**Retinal lipid changes at peak neovascularization in the mouse oxygen-induced retinopathy model, negative mode**

Pups kept at 75% oxygen from postnatal day 7 to 12 and then returned to room air develop pathological retinal neovascularization, which peaks around postnatal day 17. Retinas were collected at that age and compared with those of age-matched pups raised in room air. Lipids were profiled by negative-mode reverse-phase LC-MS.

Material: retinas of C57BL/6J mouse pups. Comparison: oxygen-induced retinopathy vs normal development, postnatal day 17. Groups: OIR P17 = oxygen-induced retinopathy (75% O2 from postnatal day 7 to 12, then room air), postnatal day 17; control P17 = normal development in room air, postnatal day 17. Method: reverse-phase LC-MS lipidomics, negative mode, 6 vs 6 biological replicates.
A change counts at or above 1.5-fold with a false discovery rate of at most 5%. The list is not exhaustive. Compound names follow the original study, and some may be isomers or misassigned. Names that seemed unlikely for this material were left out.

Of 179 compounds compared, 5 were higher and 6 lower in “OIR P17” than in “control P17”.

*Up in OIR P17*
molecule	factor	consistent_replicates
PI 18:0_20:3	2.2×	6/6
PE 18:0_20:3	1.8×	6/6
SM 18:0;O2/18:0	1.8×	6/6
PC 18:1_18:2	1.7×	6/6
PE P-18:1/18:1	1.5×	6/6

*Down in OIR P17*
name	factor	consistent_replicates
PC 22:6_22:6	1.9×	6/6
PC 22:6_32:6	1.8×	6/6
PC 22:6_34:5	1.8×	6/6
PE 22:6_22:6	1.7×	6/6
PC 22:6_34:6	1.6×	6/6
FA 22:6	1.6×	6/6

Several DHA-containing species are lower in retinopathy retinas, including free 22:6, PC 22:6_22:6, PE 22:6_22:6 and phosphatidylcholines with very-long-chain polyunsaturated chains. PI 18:0_20:3 and PE 18:0_20:3 are higher. Many of these differences mirror those between younger and older normal retinas, which is consistent with delayed maturation after hyperoxia.